# 7,12-Diketolithocholic acid

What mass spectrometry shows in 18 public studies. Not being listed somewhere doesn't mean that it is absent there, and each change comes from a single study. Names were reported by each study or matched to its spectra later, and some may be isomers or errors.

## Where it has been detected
* feces (Homo sapiens) | 4 studies
* feces (Mus musculus) | 3 studies
* cecal contents (Mus musculus) | 2 studies
* feces (Felis catus) | 1 study
* umbilical cord blood (Homo sapiens) | 1 study
* blood serum (Homo sapiens) | 1 study
* feces (Manis javanica with Manis pentadactyla) | 1 study
* blood serum (Mus musculus) | 1 study
* intestinal contents (Mus musculus) | 1 study
* feces (Mus musculus with Saccharomyces boulardii) | 1 study
* liver (Mus musculus) | 1 study
* ileal contents (Rattus norvegicus) | 1 study
* cecal content (Rattus norvegicus) | 1 study
* feces (Rattus norvegicus) | 1 study

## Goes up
* feces of mice | NAFLD-inducing high-fat diet vs normal diet | 4.6-fold (n=6)
* human feces | inflammatory bowel disease vs healthy controls | 4.1-fold (n=43)